## TG 14:0_18:2_18:2

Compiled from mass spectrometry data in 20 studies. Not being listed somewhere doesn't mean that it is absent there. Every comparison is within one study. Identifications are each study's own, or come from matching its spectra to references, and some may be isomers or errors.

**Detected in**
• blood plasma (Homo sapiens): 3 studies
• blood plasma (Mus musculus): 2 studies
• kidney marrow (Danio rerio): 1 study
• peripheral blood mononuclear cells (Homo sapiens): 1 study
• blood serum (Homo sapiens): 1 study
• gingiva (Homo sapiens): 1 study
• liver (Mus musculus): 1 study
• skin wound (Mus musculus): 1 study
• heart (Mus musculus): 1 study
• skin (Mus musculus): 1 study
• colon (Mus musculus): 1 study
• milk (Mus musculus): 1 study
• kidney (Mus musculus): 1 study
• colon contents (Mus musculus): 1 study
• colon contents (Mus musculus with Trichinella spiralis): 1 study
• backfat (Sus scrofa): 1 study
• liver (Sus scrofa): 1 study
• larva (Tenebrio molitor): 1 study

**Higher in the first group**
• 30% DDGS diet vs control diet — backfat of finishing pigs — 1.8x (n=6)
• HSV-1 infection (18 h) vs mock — GM-CSF bone marrow-derived dendritic cells from C57BL/6J mice — 2.8x (n=5)